# Positive-mode serum lipid species in Korean adults before and after sleeve gastrectomy or gastric bypass

Serum lipids were profiled in Korean adults with obesity before and four weeks after one of two bariatric operations. Sleeve gastrectomy removes most of the stomach. Roux-en-Y gastric bypass makes a small stomach pouch and routes food past the duodenum. Chloroform–methanol extracts were analysed by reverse-phase liquid chromatography–mass spectrometry in positive ion mode.

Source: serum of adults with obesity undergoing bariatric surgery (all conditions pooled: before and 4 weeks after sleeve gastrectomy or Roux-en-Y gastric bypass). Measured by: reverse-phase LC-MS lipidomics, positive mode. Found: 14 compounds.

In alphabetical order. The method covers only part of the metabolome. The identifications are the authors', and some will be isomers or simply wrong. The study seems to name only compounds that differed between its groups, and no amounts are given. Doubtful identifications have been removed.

- PC 34:1
- SM 36:1
- SM 36:2
- SM 38:1
- SM 40:1
- SM 41:1
- SM 41:2
- SM 42:1
- SM 42:2
- TG 48:1
- TG 50:1
- TG 50:2
- TG 50:3
- TG 50:4

Most named species are sphingomyelins and triacylglycerols, which are major lipid classes of circulating lipoproteins. The study named mostly features that changed around surgery, so the list reflects that selection and is not a complete lipid profile.